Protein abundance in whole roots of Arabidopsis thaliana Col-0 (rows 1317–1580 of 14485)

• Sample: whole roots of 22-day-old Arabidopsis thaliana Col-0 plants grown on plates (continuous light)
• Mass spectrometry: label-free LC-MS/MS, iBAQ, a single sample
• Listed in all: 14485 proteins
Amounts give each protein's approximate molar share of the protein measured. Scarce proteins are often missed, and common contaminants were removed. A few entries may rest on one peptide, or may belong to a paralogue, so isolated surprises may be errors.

1317. PDH-E1 BETA (Pyruvate dehydrogenase E1 component subunit beta-2, chloroplastic): 0.013%
1318. GNAT8 (GCN5-related N-acetyltransferase 8): 0.013%
1319. RPS19C (Small ribosomal subunit protein eS19x): 0.013%
1320. At3g57050 (Cystathionine beta-lyase, chloroplastic): 0.013%
1321. SBP2 (Selenium-binding protein 2): 0.013%
1322. MTACP2 (Acyl carrier protein 2, mitochondrial): 0.013%
1323. RPL7AA (Large ribosomal subunit protein eL8z): 0.013%
1324. TOM6 (Mitochondrial import receptor subunit TOM6 homolog): 0.013%
1325. At2g34040 (Apoptosis inhibitory protein 5 (API5)): 0.013%
1326. At4g28400 (Probable protein phosphatase 2C 58): 0.013%
1327. G6PD5 (Glucose-6-phosphate 1-dehydrogenase 5, cytoplasmic): 0.013%
1328. TIF3E1 (Eukaryotic translation initiation factor 3 subunit E): 0.013%
1329. VSR4 (Vacuolar-sorting receptor 4): 0.013%
1330. At1g30730 (Berberine bridge enzyme-like 11): 0.013%
1331. At3g26720 (Alpha-mannosidase At3g26720): 0.013%
1332. At4g36750 (Probable NAD(P)H dehydrogenase (quinone) FQR1-like 2): 0.013%
1333. MORF8 (Multiple organellar RNA editing factor 8, chloroplastic/mitochondrial): 0.013%
1334. ILL4 (IAA-amino acid hydrolase ILR1-like 4): 0.013%
1335. ADH1 (Alcohol dehydrogenase class-P): 0.013%
1336. NAP1;1 (Nucleosome assembly protein 1;1): 0.013%
1337. CCD1 (Carotenoid 9,10(9',10')-cleavage dioxygenase 1): 0.013%
1338. HP30-2 (Chloroplastic import inner membrane translocase subunit HP30-2): 0.013%
1339. At1g70730 (Probable phosphoglucomutase, cytoplasmic 2): 0.013%
1340. CLB (Calcium-dependent lipid-binding protein): 0.013%
1341. NUDT3 (Nudix hydrolase 3): 0.013%
1342. UGT72B1 (UDP-glycosyltransferase 72B1): 0.013%
1343. MPC1 (Mitochondrial pyruvate carrier 1): 0.013%
1344. BIP1 (Heat shock 70 kDa protein BIP1): 0.013%
1345. At3g56460 (Enoyl reductase (ER) domain-containing protein): 0.013%
1346. At4g09670 (Uncharacterized oxidoreductase At4g09670): 0.013%
1347. At5g44550 (CASP-like protein 1B1): 0.013%
1348. UKL2 (Uridine/cytidine kinase UKL1, chloroplastic): 0.013%
1349. At5g39410 (Probable mitochondrial saccharopine dehydrogenase-like oxidoreductase At5g39410): 0.013%
1350. At1g12010 (1-aminocyclopropane-1-carboxylate oxidase 3): 0.013%
1351. At1g62640 (Beta-ketoacyl-[acyl-carrier-protein] synthase III, chloroplastic): 0.013%
1352. At4g02370 (AT4g02370 protein): 0.013%
1353. VHA-B2 (V-type proton ATPase subunit B2): 0.013%
1354. PHOS34 (Universal stress protein PHOS34): 0.013%
1355. RPS15AD (Small ribosomal subunit protein uS8x): 0.013%
1356. RPS4D (Small ribosomal subunit protein eS4x): 0.013%
1357. FIS1B (Mitochondrial fission 1 protein B): 0.013%
1358. RPI3 (Probable ribose-5-phosphate isomerase 3, chloroplastic): 0.013%
1359. KIN10 (SNF1-related protein kinase catalytic subunit alpha KIN10): 0.013%
1360. SYP22 (Syntaxin-22): 0.013%
1361. AT1G19900: 0.013%
1362. RAD52-2 (DNA repair RAD52-like protein 2, chloroplastic): 0.013%
1363. At5g19230 (Uncharacterized GPI-anchored protein At5g19230): 0.013%
1364. AHASS1 (Acetolactate synthase small subunit 1, chloroplastic): 0.013%
1365. At1g28680 ((thale cress) hypothetical protein): 0.013%
1366. UGT74D1 (UDP-glycosyltransferase 74D1): 0.013%
1367. RPS12A (Small ribosomal subunit protein eS12z): 0.013%
1368. SEC23F (Protein transport protein SEC23 F): 0.013%
1369. TMN7 (Transmembrane 9 superfamily member 7): 0.013%
1370. At5g18970 ((thale cress) hypothetical protein): 0.013%
1371. CCR1 (Cinnamoyl-CoA reductase 1): 0.013%
1372. PYRD (Dihydroorotate dehydrogenase (quinone), mitochondrial): 0.013%
1373. GDPD5 (Glycerophosphodiester phosphodiesterase GDPD5): 0.013%
1374. Mge2 (GrpE protein homolog 2, mitochondrial): 0.013%
1375. At4g29120 (Probable 3-hydroxyisobutyrate dehydrogenase-like 1, mitochondrial): 0.013%
1376. At4g23620 (Ribosomal protein L25/Gln-tRNA synthetase, anti-codon-binding domain-containing protein): 0.013%
1377. At3g12800 (Peroxisomal 2,4-dienoyl-CoA reductase [(3E)-enoyl-CoA-producing]): 0.013%
1378. GGH2 (Gamma-glutamyl hydrolase 2): 0.013%
1379. MAGO (Protein mago nashi homolog): 0.013%
1380. ACT1: 0.013%
1381. ECA1 (Calcium-transporting ATPase 1, endoplasmic reticulum-type): 0.013%
1382. HMGS (Hydroxymethylglutaryl-CoA synthase): 0.013%
1383. PMD2 (Peroxisomal and mitochondrial division factor 2): 0.012%
1384. ALDH2B7 (Aldehyde dehydrogenase family 2 member B7, mitochondrial): 0.012%
1385. AT1G20220: 0.012%
1386. At1g52730 (Serine-threonine kinase receptor-associated protein): 0.012%
1387. At3g62530 (Uncharacterized protein At3g62530): 0.012%
1388. ENT1 (Equilibrative nucleotide transporter 1): 0.012%
1389. AT5G63620: 0.012%
1390. LSM2 (Sm-like protein LSM2): 0.012%
1391. RABA2C (Ras-related protein RABA2c): 0.012%
1392. KDSA1 (2-dehydro-3-deoxyphosphooctonate aldolase 1): 0.012%
1393. At4g24340 (At4g24340): 0.012%
1394. At5g38020 (At5g38020): 0.012%
1395. MPPalpha2 (Probable mitochondrial-processing peptidase subunit alpha-2, chloroplastic/mitochondrial): 0.012%
1396. SEC24A (Protein transport protein SEC24 A): 0.012%
1397. GAPA1 (Glyceraldehyde-3-phosphate dehydrogenase GAPA1, chloroplastic): 0.012%
1398. FAX1 (Protein FATTY ACID EXPORT 1, chloroplastic): 0.012%
1399. At4g29690 (At4g29690): 0.012%
1400. RPL18AC (Large ribosomal subunit protein eL20x): 0.012%
1401. MSI4 (WD-40 repeat-containing protein MSI4): 0.012%
1402. RPS21C (Small ribosomal subunit protein eS21y): 0.012%
1403. At5g15910 (NAD(P)-binding Rossmann-fold superfamily protein): 0.012%
1404. ACS (Acetyl-coenzyme A synthetase, chloroplastic/glyoxysomal): 0.012%
1405. At3g53970 (Probable proteasome inhibitor): 0.012%
1406. VLN4 (Villin-4): 0.012%
1407. AT3G23570: 0.012%
1408. At5g17000 (2-alkenal reductase [NAD(P)(+)]): 0.012%
1409. At1g72230 ((thale cress) hypothetical protein): 0.012%
1410. TUBB1 (Tubulin beta-1 chain): 0.012%
1411. At1g63660 (GMP synthase [glutamine-hydrolyzing]): 0.012%
1412. QPT (Nicotinate-nucleotide pyrophosphorylase [carboxylating], chloroplastic): 0.012%
1413. ABCI20 (ABC transporter I family member 20): 0.012%
1414. OVA9 (Glutamine--tRNA ligase, cytoplasmic): 0.012%
1415. RPN7 (26S proteasome non-ATPase regulatory subunit 6 homolog): 0.012%
1416. LRX6 (Leucine-rich repeat extensin-like protein 6): 0.012%
1417. SPP2 (Probable sucrose-phosphatase 2): 0.012%
1418. At1g02360 (Glycoside hydrolase family 19 catalytic domain-containing protein): 0.012%
1419. AKHSDH1 (Bifunctional aspartokinase/homoserine dehydrogenase 1, chloroplastic): 0.012%
1420. PCS1 (Glutathione gamma-glutamylcysteinyltransferase 1): 0.012%
1421. GLO5 (Glycolate oxidase 3): 0.012%
1422. At1g56700 (Peptidase C15, pyroglutamyl peptidase I-like protein): 0.012%
1423. PLDDELTA (Phospholipase D delta): 0.012%
1424. RGGC (RGG repeats nuclear RNA binding protein C): 0.012%
1425. At5g40640 (Transmembrane protein): 0.012%
1426. TOC34 (Translocase of chloroplast 34, chloroplastic): 0.012%
1427. At1g72550 (Phenylalanine--tRNA ligase beta subunit, cytoplasmic): 0.012%
1428. ATP4 (ATP synthase protein MI25): 0.012%
1429. RPL27C (Large ribosomal subunit protein eL27x): 0.012%
1430. ACBP4 (Acyl-CoA-binding domain-containing protein 4): 0.012%
1431. CPN10-2 (10 kDa chaperonin 2, chloroplastic): 0.012%
1432. TPL (Protein TOPLESS): 0.012%
1433. UBP14 (Ubiquitin carboxyl-terminal hydrolase 14): 0.012%
1434. At4g24130 ((thale cress) hypothetical protein): 0.012%
1435. At5g04830 ((thale cress) hypothetical protein): 0.012%
1436. At5g24165 ((thale cress) hypothetical protein): 0.012%
1437. DPE2 (4-alpha-glucanotransferase DPE2): 0.012%
1438. AT5G25757: 0.012%
1439. HST (Shikimate O-hydroxycinnamoyltransferase): 0.012%
1440. HEXO3 (Beta-hexosaminidase 3): 0.012%
1441. DCP5 (Protein decapping 5): 0.012%
1442. At3g53180 (Nodulin / glutamate-ammonia ligase-like protein): 0.012%
1443. At3g44190 (FAD/NAD(P)-binding oxidoreductase family protein): 0.012%
1444. PXM16 (Insulin-degrading enzyme-like 1, peroxisomal): 0.012%
1445. RPS6A (Small ribosomal subunit protein eS6z): 0.012%
1446. At2g46140 (Desiccation-related protein At2g46140): 0.011%
1447. At4g36700 (Vicilin-like seed storage protein At4g36700): 0.011%
1448. MBD10 (Methyl-CpG-binding domain-containing protein 10): 0.011%
1449. At4g17830 (Acetylornithine deacetylase): 0.011%
1450. MSR1 (Protein MANNAN SYNTHESIS-RELATED 1): 0.011%
1451. KIN2 (Stress-induced protein KIN2): 0.011%
1452. PRP3 (Proline-rich protein 3): 0.011%
1453. SCPL29 (Serine carboxypeptidase-like 29): 0.011%
1454. ABCB4 (ABC transporter B family member 4): 0.011%
1455. EIF2B (Eukaryotic translation initiation factor 2 subunit beta): 0.011%
1456. PYD2 (Dihydropyrimidinase): 0.011%
1457. WIN1 (Acetylornithine aminotransferase, chloroplastic/mitochondrial): 0.011%
1458. MTK (Methylthioribose kinase): 0.011%
1459. GSTU22 (Glutathione S-transferase U22): 0.011%
1460. At5g36230 (ARM repeat superfamily protein): 0.011%
1461. At5g02240 (Uncharacterized protein At5g02240): 0.011%
1462. CCaP3 (Cytosolic calcium-binding protein 3): 0.011%
1463. XK2 (Xylulose kinase 2): 0.011%
1464. NQR (NADPH:quinone oxidoreductase): 0.011%
1465. At2g47970 (NPL4-like protein 2): 0.011%
1466. AT1G20225: 0.011%
1467. CSP2 (Cold shock protein 2): 0.011%
1468. At3g18860 (Transducin family protein / WD-40 repeat family protein): 0.011%
1469. At3g51000 (soluble epoxide hydrolase): 0.011%
1470. SKD1 (Protein SUPPRESSOR OF K(+) TRANSPORT GROWTH DEFECT 1): 0.011%
1471. RPL35B (Large ribosomal subunit protein uL29y): 0.011%
1472. At5g38830 (Cysteine--tRNA ligase 2, cytoplasmic): 0.011%
1473. At3g06035 (Uncharacterized GPI-anchored protein At3g06035): 0.011%
1474. GSTL3 (Glutathione S-transferase L3): 0.011%
1475. At4g21580 (Enoyl reductase (ER) domain-containing protein): 0.011%
1476. At1g50380 (Prolyl endopeptidase): 0.011%
1477. psaD1 (Photosystem I reaction center subunit II-1, chloroplastic): 0.011%
1478. UGT78D2 (Flavonol 3-O-glucosyltransferase): 0.011%
1479. RRA3 (Arabinosyltransferase RRA3): 0.011%
1480. At1g64650 (Molybdate-anion transporter): 0.011%
1481. HOP1 (Hsp70-Hsp90 organizing protein 1): 0.011%
1482. SKS1 (Monocopper oxidase-like protein SKS1): 0.011%
1483. RPS19 (Small ribosomal subunit protein uS19m): 0.011%
1484. TOM20-2 (Mitochondrial import receptor subunit TOM20-2): 0.011%
1485. SRP19 (Signal recognition particle 19 kDa protein): 0.011%
1486. AT4G17720: 0.011%
1487. AT1G70880: 0.011%
1488. TIM23-2 (Mitochondrial import inner membrane translocase subunit TIM23-2): 0.011%
1489. At2g21390 (Coatomer subunit alpha-2): 0.011%
1490. CLPP5 (ATP-dependent Clp protease proteolytic subunit 5, chloroplastic): 0.011%
1491. TIC110 (Protein TIC110, chloroplastic): 0.011%
1492. RBP47B (Polyadenylate-binding protein RBP47B): 0.011%
1493. At1g06760 (Histone H1.1): 0.011%
1494. PER35 (Peroxidase 35): 0.011%
1495. At5g08160 (non-specific serine/threonine protein kinase): 0.011%
1496. ECT2 (YTH domain-containing protein ECT2): 0.011%
1497. AT1G74910: 0.011%
1498. OXP1 (5-oxoprolinase 1): 0.011%
1499. RBG6 (Small ribosomal subunit protein mS86): 0.011%
1500. UGT71C5 (UDP-glycosyltransferase 71C5): 0.011%
1501. AP1M2 (AP-1 complex subunit mu-2): 0.011%
1502. At1g43190 (Polypyrimidine tract-binding protein homolog 3): 0.011%
1503. IDH6 (Isocitrate dehydrogenase [NAD] catalytic subunit 6, mitochondrial): 0.011%
1504. BGLU15 (Beta-glucosidase 15): 0.011%
1505. sks15: 0.011%
1506. At1g69460 (Transmembrane emp24 domain-containing protein p24delta10): 0.011%
1507. VHA-F (V-type proton ATPase subunit F): 0.011%
1508. UGT73B4 (UDP-glycosyltransferase 73B4): 0.011%
1509. PDCB1 (PLASMODESMATA CALLOSE-BINDING PROTEIN 1): 0.011%
1510. ARP2 (Large ribosomal subunit protein uL3y): 0.011%
1511. APP1 (Aminopeptidase P1): 0.011%
1512. FBA4 (Fructose-bisphosphate aldolase 4, cytosolic): 0.011%
1513. GASA1 (Gibberellin-regulated protein 1): 0.011%
1514. SOT17 (Cytosolic sulfotransferase 17): 0.011%
1515. At5g40450 (Uncharacterized protein At5g40450): 0.011%
1516. CPA (N-carbamoylputrescine amidase): 0.011%
1517. At1g23440 ((thale cress) hypothetical protein): 0.011%
1518. PER73 (Peroxidase 73): 0.011%
1519. At1g14010 (Transmembrane emp24 domain-containing protein p24delta7): 0.011%
1520. At5g61510 (Probable quinone oxidoreductase): 0.011%
1521. ND1 (NADH-ubiquinone oxidoreductase chain 1): 0.011%
1522. KAS2 (3-oxoacyl-[acyl-carrier-protein] synthase II, chloroplastic): 0.011%
1523. At2g43590 (Endochitinase At2g43590): 0.011%
1524. MRF3 (MA3 DOMAIN-CONTAINING TRANSLATION REGULATORY FACTOR 3): 0.011%
1525. LRX5 (Leucine-rich repeat extensin-like protein 5): 0.011%
1526. DWF5 (7-dehydrocholesterol reductase): 0.011%
1527. MSR4 (Peptide methionine sulfoxide reductase A4, chloroplastic): 0.011%
1528. At3g02760 (Histidine--tRNA ligase, cytoplasmic): 0.011%
1529. ORP3C (Oxysterol-binding protein-related protein 3C): 0.011%
1530. DJ1D (Protein DJ-1 homolog D): 0.011%
1531. At5g11810 (Uncharacterized protein): 0.011%
1532. RS41 (Serine/arginine-rich splicing factor RS41): 0.011%
1533. RPP0C (Large ribosomal subunit protein uL10x): 0.01%
1534. CLO (110 kDa U5 small nuclear ribonucleoprotein component CLO): 0.01%
1535. UGD3 (UDP-glucose 6-dehydrogenase 3): 0.01%
1536. At5g57330 (glucose-6-phosphate 1-epimerase): 0.01%
1537. RAE1 (Protein RAE1): 0.01%
1538. RPS26C (Small ribosomal subunit protein eS26x): 0.01%
1539. At4g00585 (Transmembrane protein): 0.01%
1540. SSL10 (Protein STRICTOSIDINE SYNTHASE-LIKE 10): 0.01%
1541. At5g16590 (Probable inactive receptor kinase At5g16590): 0.01%
1542. FLK (Flowering locus K homology domain): 0.01%
1543. At5g15320 (ATP synthase E chain): 0.01%
1544. CXE18 (Probable carboxylesterase 18): 0.01%
1545. EULS3 (Ricin B-like lectin EULS3): 0.01%
1546. At2g39960 (Signal peptidase complex subunit 2): 0.01%
1547. At1g52670 ((thale cress) hypothetical protein): 0.01%
1548. At4g18030 (Probable methyltransferase PMT14): 0.01%
1549. PUR5 (Phosphoribosylformylglycinamidine cyclo-ligase, chloroplastic): 0.01%
1550. SAP130A: 0.01%
1551. At5g53140 (Probable protein phosphatase 2C 76): 0.01%
1552. RPN5A (26S proteasome non-ATPase regulatory subunit 12 homolog A): 0.01%
1553. TRN1 (Transportin-1): 0.01%
1554. HISN4 (Imidazole glycerol phosphate synthase hisHF, chloroplastic): 0.01%
1555. PHOS32 (Universal stress protein PHOS32): 0.01%
1556. PER71 (Peroxidase 71): 0.01%
1557. At2g33220 (NADH dehydrogenase [ubiquinone] 1 alpha subcomplex subunit 13-B): 0.01%
1558. LHCA3 (Photosystem I chlorophyll a/b-binding protein 3-1, chloroplastic): 0.01%
1559. BRR2A (DExH-box ATP-dependent RNA helicase DExH12): 0.01%
1560. AAE7 (Acetate/butyrate--CoA ligase AAE7, peroxisomal): 0.01%
1561. ARP4 (Actin-related protein 4): 0.01%
1562. At1g52600 (Signal peptidase complex catalytic subunit SEC11): 0.01%
1563. ITPK1 (Inositol-tetrakisphosphate 1-kinase 1): 0.01%
1564. IMDH2 (3-isopropylmalate dehydrogenase 2, chloroplastic): 0.01%
1565. RPL35AC (Large ribosomal subunit protein eL33y): 0.01%
1566. At1g52820 ((thale cress) hypothetical protein): 0.01%
1567. GET3A (ATPase GET3A): 0.01%
1568. At2g35040 (MGS-like domain-containing protein): 0.01%
1569. PVA12 (Vesicle-associated protein 1-2): 0.01%
1570. RPP1B (Large ribosomal subunit protein P1z): 0.01%
1571. At1g07750 (AT1G07750 protein): 0.01%
1572. GAPC2 (Glyceraldehyde-3-phosphate dehydrogenase GAPC2, cytosolic): 0.01%
1573. TMN11 (Transmembrane 9 superfamily member 11): 0.01%
1574. At2g24420 (AT2G24420 protein): 0.01%
1575. At1g55160 (WAS/WASL-interacting family protein): 0.01%
1576. GER2 (Putative GDP-L-fucose synthase 2): 0.01%
1577. PBD1 (Proteasome subunit beta type-2-A): 0.01%
1578. PRP39-1 (Pre-mRNA-processing factor 39-1): 0.01%
1579. NANA (Aspartic proteinase NANA, chloroplast): 0.01%
1580. DRG3 (Developmentally-regulated G-protein 3): 0.01%